Title: Gluconolactone

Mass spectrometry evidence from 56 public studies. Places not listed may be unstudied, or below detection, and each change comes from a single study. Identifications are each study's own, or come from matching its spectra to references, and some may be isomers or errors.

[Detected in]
• blood plasma (Homo sapiens): 4 studies
• blood serum (Homo sapiens): 3 studies
• hindgut (Apis mellifera): 2 studies
• feces (Homo sapiens): 2 studies
• feces (Mus musculus): 2 studies
• mycelium (Acrophialophora levis): 1 study
• cultured cells (Alexandrium sp.): 1 study
• cultured cells (Amphidinium sp.): 1 study
• seedling (Arabidopsis thaliana): 1 study
• seed (Arabidopsis thaliana): 1 study
• leaf (Arabidopsis thaliana): 1 study
• aerial parts (Arabidopsis thaliana): 1 study
• mycelium (Aspergillus fumigatus): 1 study
• fruiting body (Auricularia heimuer): 1 study
• shoot (Brassica napus): 1 study
• cultured cells (Chaetoceros sp.): 1 study
• seed (Chenopodium album): 1 study
• seed (Chenopodium formosanum): 1 study
• seed (Chenopodium quinoa): 1 study
• leaf (Chimonobambusa quadrangularis): 1 study
• cultured cells (Ditylum sp.): 1 study
• cultured cells (Dunaliella sp.): 1 study
• cultured cells (Emiliania huxleyi): 1 study
• cecal contents (Gallus gallus): 1 study
• jejunal contents (Gallus gallus): 1 study
• cultured cells (Hannaella zeae): 1 study
• urine (Homo sapiens): 1 study
• ascending aorta (Homo sapiens): 1 study
• grain (Hordeum vulgare): 1 study
• leaf (Kandelia obovata): 1 study
• shoot (Lotus burttii): 1 study
• shoot (Lotus corniculatus): 1 study
• shoot (Lotus creticus): 1 study
• shoot (Lotus filicaulis): 1 study
• shoot (Lotus japonicus): 1 study
• shoot (Lotus tenuis): 1 study
• shoot (Lotus uliginosus): 1 study
• forewing (Lycorma delicatula): 1 study
• colon contents (Mus musculus): 1 study
• liver (Mus musculus): 1 study
• blood plasma (Mus musculus): 1 study
• cecal content (Mus musculus): 1 study
• leaf (Nicotiana tabacum): 1 study
• hepatopancreas (Penaeus vannamei): 1 study
• cultured cells (Phaeodactylum tricornutum): 1 study
• phloem (Populus tremula): 1 study
• cambium (Populus tremula): 1 study
• expanding xylem (Populus tremula): 1 study
• mature xylem (Populus tremula): 1 study
• root (Prunus mume with Prunus persica): 1 study
• root (Prunus mume): 1 study
• cultured cells (Prymnesium sp.): 1 study
• callus (Rhododendron bailiense): 1 study
• ovary (Solanum lycopersicum): 1 study
• tuber (Solanum tuberosum): 1 study
• seed (Sorghum bicolor): 1 study
• cultured cells (Staphylococcus aureus): 1 study
• cultured cells (Synechococcus sp.): 1 study
• feces (Taeniopygia guttata): 1 study
• cultured cells (Thalassiosira sp.): 1 study
• fruiting body (Tremella fuciformis): 1 study
• cultured cells (Trichosporon asahii): 1 study
• mycelium (Verticillium dahliae): 1 study
• forest soil (microbial community): 1 study
• hindgut (microbial community with Apis mellifera): 1 study
• compost (microbial community with Agaricus bisporus): 1 study

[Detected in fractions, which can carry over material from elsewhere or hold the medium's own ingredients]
• feces, supernatant (Mus musculus): 1 study
• cultured cells, culture medium (Pseudarthrobacter oxydans): 1 study
• cultured cells, culture medium (Streptomyces sp. HU2014): 1 study

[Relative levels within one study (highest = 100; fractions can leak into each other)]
• Populus tremula: expanding xylem 100, cambium 49, mature xylem 48, phloem 44

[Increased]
• fluconazole-resistant vs fluconazole-sensitive strain, both untreated, in Trichosporon asahii yeast cells cultured in YPD medium: 1.6x (n=6)
• Yulin Tong Bu formula vs no treatment, both in PCOS model mice, in feces of female C57BL/6 mice: 28x (n=6)
• inflammatory bowel disease vs healthy controls, in human feces: 2.3x (n=43)
• NaCl up to 150 mM vs no added salt, in shoots of Lotus filicaulis plants: 2x (n=6)
• gradual NaCl up to 150 mM vs no added salt, in shoots of Lotus japonicus MG-20 plants: 1.6x (n=6)
• late-maturing CE3027 vs early-maturing CE3130, both not grafted, in tubers of greenhouse-grown diploid potato lines: 1.6x (n=5)
• CE3027 scion vs CE3130 scion, both on CE3130 rootstock, in tubers of greenhouse-grown diploid potato lines: 2.1x (n=5)

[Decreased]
• PCOS model (high-fat diet + DHEA) vs normal chow + vehicle, in feces of female C57BL/6 mice: 14x (n=5)
• colonized with full BeeCom vs microbiota-deprived, in hindguts of gnotobiotic Apis mellifera carnica worker bees: 7.2x (n=10)
• gradual NaCl up to 150 mM vs no added salt, in shoots of Lotus uliginosus LE G27 plants: 1.8x (n=5)

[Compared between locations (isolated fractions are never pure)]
• expanding xylem vs cambium, in tangential cryosections of the stem wood-forming zone of mature Populus tremula trees: 1.7x higher (n=5)